i-Urobilin

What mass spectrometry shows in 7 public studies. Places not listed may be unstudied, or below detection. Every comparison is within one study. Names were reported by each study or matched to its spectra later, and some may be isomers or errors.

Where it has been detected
  feces (Homo sapiens) | 3 studies
  feces (Mus musculus) | 2 studies
  feces (Mus musculus with Limosilactobacillus fermentum) | 1 study
  cecal contents (Mus musculus) | 1 study
  feces (Rattus norvegicus) | 1 study

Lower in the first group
  anemia of chronic renal failure vs healthy controls [feces of adults]: 6.7x (n=20)